Metabolites in blood plasma of mock-infected Japanese White rabbits, negative-ion HILIC LC-MS/MS

Plasma was drawn from the ear vein of Japanese White rabbits one week after they received phosphate-buffered saline by mouth. These animals served as uninfected controls in a study of infection with the Chinese liver fluke Clonorchis sinensis, a parasite of the bile ducts. Small polar and acidic metabolites were extracted with methanol and acetonitrile, separated on an amide (HILIC) column and detected in negative ion mode.

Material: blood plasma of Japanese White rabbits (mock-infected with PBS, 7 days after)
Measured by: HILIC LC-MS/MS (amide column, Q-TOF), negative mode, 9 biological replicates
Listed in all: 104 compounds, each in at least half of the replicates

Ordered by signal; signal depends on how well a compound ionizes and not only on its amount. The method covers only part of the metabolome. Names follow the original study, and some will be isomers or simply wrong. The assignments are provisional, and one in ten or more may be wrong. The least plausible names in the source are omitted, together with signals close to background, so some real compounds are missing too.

Palmitic acid; Linoleic acid; Hydrocinnamic acid; Ketoleucine; Pyruvic acid; Arachidonic acid; 3-Methyl-2-oxobutanoic acid; Uracil; Glutamine; Lauric acid; Hypoxanthine; Heptadecanoic acid; Myristoleic acid; Phenylacetylglycine; Thymidine; 4-Pyridoxic acid; Capric acid; Benzoic acid; Proline; Phenylalanine; Hippuric acid; Valine; N-Acetylneuraminic acid; Catechol; Phenol; Deoxyuridine; Dihydrouracil; Xanthine; Histidine.
Ornithine; Sorbitol; Creatinine; Glycodeoxycholic acid; Threitol; Phenyllactic acid; Pantothenic acid; Tryptophan; Protocatechuic acid; Inosine; Arachidic acid; Citrulline; Glycine; Docosahexaenoic acid; Oleic acid; Carnosine; Cysteine; Cholic acid; 3-Methylhistidine; Deoxycholic acid; Pyridoxal 5'-phosphate; Lithocholic acid; Stearic acid; Indoxyl sulfate; Adenosine; Cytidine; Succinic acid; Palmitoleic acid; Serine.
Anserine; Glyceric acid; Indolelactic acid; 3-Hydroxy-3-methylglutaric acid; Pipecolic acid; Asparagine; Myristic acid; Propionic acid; Guanosine; N-Acetylaspartic acid; Glycerophosphocholine; Glycerol 3-phosphate; Methionine; 2-Methyl-3-hydroxybutyric acid; Caprylic acid; Leucine; Glycerophosphoethanolamine; 3-Methyl-2-oxovaleric acid; 4-Hydroxycinnamic acid; Acetylglycine; 1-Methyladenosine; 5-Methyluridine; 5'-Methylthioadenosine; alpha-Linolenic acid; Fructose; Indole-3-acetic acid; 4-Hydroxyphenyllactic acid; Pyroglutamic acid; myo-Inositol.
Ribose; Ethanolamine; Carnitine; Sebacic acid; Arginine; Adenine; Uric acid; Kynurenine; Glucuronic acid; Gly-Leu; Biotin; Suberic acid; Lignoceric acid; Urocanic acid; Deoxycytidine; Allantoic acid; 3-Hydroxyisovaleric acid.

Free long-chain fatty acids such as palmitic and linoleic acid lead the list. Branched-chain keto acids (ketoleucine, 3-methyl-2-oxobutanoic acid) and pyruvate also rank high. Aromatic compounds produced by gut microbes and conjugated in the host, including hydrocinnamic, benzoic and hippuric acids and phenylacetylglycine, are prominent, as expected in a herbivore; signal strength in negative mode also depends on how readily each compound ionizes.